**TG 18:1_18:3_22:6**

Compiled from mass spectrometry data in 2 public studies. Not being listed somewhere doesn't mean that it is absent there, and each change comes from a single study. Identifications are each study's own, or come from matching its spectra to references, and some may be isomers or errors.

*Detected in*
  cultured cells (Emiliania huxleyi): 1 study
  cultured cells (Emiliania huxleyi with Emiliania huxleyi virus): 1 study
  liver (Mus musculus): 1 study